**Polar metabolites and lysophospholipids in liver of wild-type C57BL/6 mice**

Livers were taken from 8-week-old male wild-type C57BL/6 mice, rinsed in cold saline, snap-frozen and extracted with a methanol–acetonitrile–water mixture. Extracts were analysed by liquid chromatography–mass spectrometry in negative ion mode, which favours acidic and anionic compounds such as organic acids, nucleotides, bile acids and free fatty acids. These animals served as controls in a study of mice lacking DNASE1L3, a secreted endonuclease that clears extracellular DNA and is highly expressed in liver.

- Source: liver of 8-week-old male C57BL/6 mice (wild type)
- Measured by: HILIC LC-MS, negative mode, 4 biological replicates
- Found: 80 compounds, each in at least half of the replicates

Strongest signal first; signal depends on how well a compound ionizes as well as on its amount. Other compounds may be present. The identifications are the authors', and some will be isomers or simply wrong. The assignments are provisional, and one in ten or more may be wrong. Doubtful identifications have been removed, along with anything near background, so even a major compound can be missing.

rank	name
1	Inosine
2	Xanthine
3	Gluconic acid
4	Taurochenodeoxycholic acid
5	Docosahexaenoic acid
6	Arachidonic acid
7	AMP
8	LPC 16:0
9	Xanthosine
10	LPI 20:4
11	Ascorbic acid
12	Cholic acid
13	Glycerol 3-phosphate
14	Glutathione disulfide
15	LPC 18:2
16	Uridine
17	Malic acid
18	ADP-ribose
19	LPC 20:4
20	UMP
21	Glucose 6-phosphate
22	13-HODE
23	LPC 18:0
24	GMP
25	LPC 18:1
26	Pantothenic acid
27	IMP
28	LPE 16:0
29	N-Glycolylneuraminic acid
30	LPC 16:1
31	CMP-N-acetylneuraminic acid
32	3-Phosphoglyceric acid
33	Palmitoleic acid
34	Sedoheptulose 7-phosphate
35	Glutamic acid
36	LPI 16:0
37	4-Acetamidobutanoic acid
38	N-Acetylglutamic acid
39	LPC 20:3
40	Aspartic acid
41	Acetoacetic acid
42	LPE 18:2
43	Glu-Glu
44	Uric acid
45	FAD
46	12,13-DiHOME
47	Gly-Pro
48	14,15-DiHETrE
49	Citric acid
50	gamma-Glu-Cys
51	Ala-Leu
52	Phosphoenolpyruvic acid
53	Deoxycholic acid
54	S-Lactoylglutathione
55	CMP
56	2-Hydroxy-3-methylbutyric acid
57	Asp-Glu
58	Glu-Gln
59	GDP
60	NADH
61	CDP-choline
62	Ergothioneine
63	Ala-Lys
64	Lysine
65	CAR 3:0
66	Allantoin
67	FA 20:2
68	2-Methylbutyrylcarnitine
69	Pyridoxal 5'-phosphate
70	Ala-Trp
71	NAD+
72	Myristic acid
73	1-Methylguanosine
74	19,20-DiHDPA
75	PE 18:0_20:4
76	FA 20:1
77	Cys-Gly
78	Deoxyinosine
79	NADP+
80	LPA 18:0

Inosine leads the list, well ahead of AMP, and the purine base xanthine and nucleoside xanthosine are also prominent. Much of this may come from ATP breakdown in the minutes between excision and freezing. Conjugated and free bile acids (taurochenodeoxycholic and cholic acid), several lysophosphatidylcholines and the polyunsaturated fatty acids docosahexaenoic and arachidonic acid are also prominent, in line with the liver's roles in bile synthesis and lipid handling.